Abscisic acid

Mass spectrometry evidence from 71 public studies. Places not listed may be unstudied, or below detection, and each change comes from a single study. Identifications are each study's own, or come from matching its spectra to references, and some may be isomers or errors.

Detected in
* leaf (Camellia sinensis): 2 studies
* root (Glycine max): 2 studies
* seed (Glycine max): 2 studies
* urine (Homo sapiens): 2 studies
* fruit (Solanum lycopersicum): 2 studies
* leaf (Solanum lycopersicum): 2 studies
* leaf (Solanum tuberosum): 2 studies
* leaf (Triticum aestivum): 2 studies
* leaf (Vitis vinifera): 2 studies
* bark (Acacia mearnsii): 1 study
* seed (Amaranthus caudatus): 1 study
* leaf (Amaranthus cruentus): 1 study
* seed (Amaranthus cruentus): 1 study
* leaf (Amaranthus hypochondriacus): 1 study
* seed (Amaranthus hypochondriacus): 1 study
* root (Arabidopsis thaliana): 1 study
* leaf (Avena sativa): 1 study
* grain (Avena sativa): 1 study
* feces (Bos taurus): 1 study
* inflorescence (Cannabis sativa): 1 study
* pericarp (Capsicum annuum): 1 study
* placenta (Capsicum annuum): 1 study
* calyx (Capsicum annuum): 1 study
* fruit stalk (Capsicum annuum): 1 study
* shoot apical meristem (Carica papaya): 1 study
* leaf (Chimonobambusa quadrangularis): 1 study
* fruit pith (Citrus reticulata): 1 study
* pistil (Clematis): 1 study
* root (Cucurbita pepo): 1 study
* tuber (Dioscorea polystachya): 1 study
* bulbil (Dioscorea polystachya): 1 study
* leaf (Epimedium brevicornu): 1 study
* leaf (Epimedium brevicornu with Aspergillus cristatus): 1 study
* floral nectar (Eriobotrya japonica): 1 study
* honey (Eriobotrya japonica): 1 study
* root (Fragaria x ananassa): 1 study
* fruit (Fragaria x ananassa): 1 study
* fruit (Fragaria × ananassa): 1 study
* leaf (Ginkgo biloba): 1 study
* leaf (Kandelia obovata): 1 study
* shoot (Lavandula angustifolia): 1 study
* bud (Lycium barbarum): 1 study
* flower bud (Malus domestica): 1 study
* root (Medicago sativa): 1 study
* leaf (Medicago sativa): 1 study
* leaf (Nicotiana benthamiana): 1 study
* leaf (Nicotiana tabacum with Bacillus velezensis): 1 study
* leaf (Nicotiana tabacum): 1 study
* grain (Oryza sativa): 1 study
* leaf (Osmanthus fragrans): 1 study
* root (Peucedanum praeruptorum): 1 study
* stem (Peucedanum praeruptorum): 1 study
* leaf (Peucedanum praeruptorum): 1 study
* flower (Peucedanum praeruptorum): 1 study
* fruit (Peucedanum praeruptorum): 1 study
* flower (Piper sarmentosum): 1 study
* fruit (Piper sarmentosum): 1 study
* leaf (Polygonatum kingianum): 1 study
* leaf (Populus deltoides): 1 study
* phloem (Populus deltoides): 1 study
* root (Prunus mume with Prunus persica): 1 study
* root (Prunus mume): 1 study
* stem (Prunus mume): 1 study
* stem (Prunus mume with Prunus persica): 1 study
* berry (Ribes nigrum): 1 study
* bark (Salix integra): 1 study
* bark (Salix miyabeana): 1 study
* flower (Salix songarica): 1 study
* leaf (Salix songarica): 1 study
* bark (Salix × jiangsuensis): 1 study
* root tip (Solanum lycopersicum): 1 study
* tuber (Solanum tuberosum): 1 study
* shoot (Solanum tuberosum): 1 study
* leaf (Solanum tuberosum with Phytophthora infestans): 1 study
* seed (Sorghum bicolor): 1 study
* leaf (Triticum aestivum with Zymoseptoria tritici): 1 study
* wine (Vitis vinifera): 1 study
* cane (Vitis vinifera): 1 study
* leaf (Zea mays): 1 study
* forest soil (microbial community): 1 study
* fermented vegetable (microbial community with Brassica napus with Allium chrysanthum): 1 study

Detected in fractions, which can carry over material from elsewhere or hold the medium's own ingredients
* flower, culture medium (Dendrobium officinale): 1 study
* root exudate, culture medium (Medicago sativa): 1 study
* root exudate (Oryza sativa): 1 study

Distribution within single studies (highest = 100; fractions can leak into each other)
* Capsicum annuum: calyx 100, fruit stalk 43, placenta 16, pericarp 5, down to seed 1

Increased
* fermentation day 5 vs day 0 [Huang Suan fermented vegetable made from young rapeseed pods and Allium chrysanthum]: 3.3x (n=3)
* fermentation day 10 vs day 0 [Huang Suan fermented vegetable made from young rapeseed pods and Allium chrysanthum]: 3.3x (n=3)
* fermentation day 15 vs day 0 [Huang Suan fermented vegetable made from young rapeseed pods and Allium chrysanthum]: 3.2x (n=3)
* fermentation day 20 vs day 0 [Huang Suan fermented vegetable made from young rapeseed pods and Allium chrysanthum]: 3.3x (n=3)
* 280 vs 0 kg N/ha applied nitrogen, ADAS Rosemaund 2015 [groats of field-grown oat (Avena sativa) cultivars Balado, Gerald, Mascani and Tardis]: 1.7x (n=11)
* PEG-6000 osmotic stress (48 h) vs before treatment [leaves of Zea mays B73 seedlings]: 9.4x (n=3)
* PEG-6000 osmotic stress (96 h) vs before treatment [leaves of Zea mays B73 seedlings]: 11x (n=3)
* severe drought vs well-watered, Funneliformis mosseae-inoculated [leaves of Chimonobambusa quadrangularis seedlings]: 5.7x (n=3)
* esca chlorotic leaves vs healthy vines [leaves of field-grown Vitis vinifera 'Malvasia Fina' vines]: 1.6x (n=6)
* esca scorched leaves vs healthy vines [leaves of field-grown Vitis vinifera 'Malvasia Fina' vines]: 2.5x (n=6)
* esca scorched vs chlorotic leaves [leaves of field-grown Vitis vinifera 'Malvasia Fina' vines]: 1.5x (n=6)
* cv. Zhaodong vs cv. Blue Moon, October (5 °C soil) [roots of field-grown Medicago sativa (alfalfa) on saline-alkali soil]: 2.1x (n=4)
* 200 mM NaCl vs water (1 day) [roots of Cucurbita pepo cv. Xinhu 105 seedlings]: 5.7x (n=3)
* high-oil cultivar Liaodou 90 vs high-protein cultivar Liaodou 84 [developing seeds (R6 stage) of field-grown Glycine max]: 1.7x (n=6)
* cultivar Hopi Red Dye vs Golden Giant [mature grains of Amaranthus cruentus]: 1.9x (n=3)

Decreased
* 24 °C vs 18 °C, both under natural long day [ripe berries of blackcurrant (Ribes nigrum cv. Narve Viking)]: 1.9x (n=4)
* white vs full red stage, FaCMT3 mutant fruit [fruit of cultivated strawberry (Fragaria x ananassa 'Benihoppe')]: 3.4x (n=6)
* loquat honey vs loquat nectar [mature loquat (Eriobotrya japonica) honey made by honey bees vs floral nectar of loquat (Eriobotrya japonica)]: 1.8x (n=3)
* 48 h re-watering vs 96 h PEG-6000 osmotic stress [leaves of Zea mays B73 seedlings]: 24x (n=3)
* P. infestans 96 hpi vs before inoculation, susceptible cultivar Favorita [leaves of potato (Solanum tuberosum) plantlets]: 2.5x (n=6)
* rsl2 rsl4 double mutant vs wild type Col-0 [roots of soil-grown Arabidopsis thaliana plants]: 2.7x (n=3)
* October (5 °C soil, cold acclimation) vs September (20 °C soil), cv. Blue Moon [roots of field-grown Medicago sativa (alfalfa) on saline-alkali soil]: 4.3x (n=4)
* October (5 °C soil, cold acclimation) vs September (20 °C soil), cv. Zhaodong [roots of field-grown Medicago sativa (alfalfa) on saline-alkali soil]: 2x (n=4)
* salt stress vs untreated [roots of soybean (Glycine max) plants]: 3.4x (n=4)
* hydrogen-rich water vs water, both with 200 mM NaCl (1 day) [roots of Cucurbita pepo cv. Xinhu 105 seedlings]: 2.8x (n=3)
* high-protein low-oil substitution line vs Suinong14 [stems of Glycine max plants at 85 days]: 1.8x (n=6)
* ultra-processed diet vs unprocessed diet (2 weeks each, crossover) [urine (spot and 24-h) of adults in an inpatient feeding trial]: 4.3x (n=20)

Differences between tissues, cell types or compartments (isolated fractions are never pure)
* stipe vs calyx [Capsicum annuum]: 2.5x lower (n=3)
* placenta vs pericarp [Capsicum annuum]: 2.6x higher (n=3)
* root vs leaf, vegetative stage [Peucedanum praeruptorum]: 6.2x higher (n=3)
* root tip vs leaf, control plants [Solanum lycopersicum]: 5.4x lower (n=6)
* seed vs pericarp [Capsicum annuum]: 8.3x lower (n=3)
* Sangiovese wines from Tuscany vs Sangiovese wines from Romagna [single-cultivar red wines from Vitis vinifera grapes (2016 vintage, before malolactic fermentation)]: 1.7x higher (n=7)